## 19(20)-EpDPE

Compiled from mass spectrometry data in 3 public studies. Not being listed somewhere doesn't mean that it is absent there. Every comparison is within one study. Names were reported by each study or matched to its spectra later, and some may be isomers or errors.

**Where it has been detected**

- heart left ventricle (Mus musculus): 1 study
- blood serum (Mus musculus): 1 study
- bronchoalveolar lavage fluid (Mus musculus): 1 study
- bronchoalveolar lavage fluid (Mus musculus with Influenza A virus): 1 study

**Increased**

- influenza PR8 infection (19 days) vs mock (PBS, 19 days), in bronchoalveolar lavage fluid of C57BL/6 mice: 6.9-fold (n=4)
- influenza PR8 infection (6 days) vs mock (PBS, 19 days), in bronchoalveolar lavage fluid of C57BL/6 mice: 26-fold (n=4)
- influenza PR8 infection (9 days) vs mock (PBS, 19 days), in bronchoalveolar lavage fluid of C57BL/6 mice: 27-fold (n=4)
- influenza PR8 infection (11 days) vs mock (PBS, 19 days), in bronchoalveolar lavage fluid of C57BL/6 mice: 21-fold (n=4)
- influenza PR8 infection (13 days) vs mock (PBS, 19 days), in bronchoalveolar lavage fluid of C57BL/6 mice: 9.6-fold (n=3)
- influenza PR8 infection (day 3) vs PBS mock, in bronchoalveolar lavage fluid of C57BL/6 mice: 4.8-fold (n=5)
- influenza PR8 infection (day 6) vs PBS mock, in bronchoalveolar lavage fluid of C57BL/6 mice: 16-fold (n=5)
- influenza PR8 infection (day 9) vs PBS mock, in bronchoalveolar lavage fluid of C57BL/6 mice: 14-fold (n=5)
- influenza PR8 infection (day 11) vs PBS mock (day 11), in bronchoalveolar lavage fluid of C57BL/6 mice: 6.5-fold (n=5)
- influenza X31 day 5 vs mock (PBS, day 13), in bronchoalveolar lavage fluid of C57BL/6 mice: 3-fold (n=4)
- influenza X31 day 7 vs mock (PBS, day 13), in bronchoalveolar lavage fluid of C57BL/6 mice: 3.7-fold (n=4)
- influenza X31 day 13 vs mock (PBS), both at day 13, in bronchoalveolar lavage fluid of C57BL/6 mice: 2-fold (n=4)
- influenza PR8 day 6 vs mock (PBS, day 13), in bronchoalveolar lavage fluid of C57BL/6 mice: 4.9-fold (n=4); this study has 2 more such comparisons